Small molecules detected by GC-TOF-MS in scapular skin of Liaoning cashmere goats (Capra hircus)

Punch biopsies of scapular skin were taken in November, during the catagen (regression) phase of the hair follicle cycle, from young female Liaoning cashmere goats. Two types were sampled: a perennial long-wool type whose cashmere grows over an extended period, and a seasonal long-wool type. Extracts were derivatized by methoximation and silylation and analysed by gas chromatography with time-of-flight mass spectrometry. This approach captures small polar metabolites and fatty acids that can be made volatile, so it is not a complete inventory of the tissue.

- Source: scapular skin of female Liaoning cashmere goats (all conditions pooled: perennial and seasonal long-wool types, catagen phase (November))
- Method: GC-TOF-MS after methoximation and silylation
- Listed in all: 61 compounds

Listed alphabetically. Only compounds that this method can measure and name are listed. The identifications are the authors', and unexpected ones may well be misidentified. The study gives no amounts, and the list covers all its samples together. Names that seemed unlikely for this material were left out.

2-Aminoadipic acid; 2-Hydroxybutyric acid; 3-Aminoisobutyric acid; 3-Hydroxybutyric acid; Alanine; Arachidic acid; Arachidonic acid; Asparagine.
Aspartic acid; beta-Alanine; Cholesterol; Citric acid; Citrulline; Creatine; Ethanolamine; Fructose.
Fructose 6-phosphate; Fumaric acid; Galactose; Glucose; Glucose 1-phosphate; Glutamic acid; Glutamine; Glyceric acid.
Glycerol; Glycerol 1-phosphate; Glycine; Guanidoacetic acid; Heptadecanoic acid; Inosine; Isoleucine; Lactic acid.
Lauric acid; Leucine; Linoleic acid; Lysine; Malic acid; Mannose; Methionine; MG 18:1.
myo-Inositol; Myristic acid; Palmitic acid; Palmitoleic acid; Pentadecanoic acid; Phenylalanine; Phosphate; Phosphoethanolamine.
Proline; Putrescine; Pyroglutamic acid; Pyruvic acid; Ribose; Serine; Stearic acid; Succinic acid.
Threonine; Tyrosine; Uracil; Uridine; Valine.

The names span central carbon metabolism (glucose, hexose phosphates, pyruvic, lactic, citric, succinic, fumaric and malic acids), most proteinogenic amino acids, and a series of saturated and unsaturated fatty acids from lauric to arachidonic acid along with cholesterol and glycerol. A skin biopsy mixes epidermis, dermis, hair follicles, sebaceous glands and some blood, so these compounds cannot be assigned to any one cell type.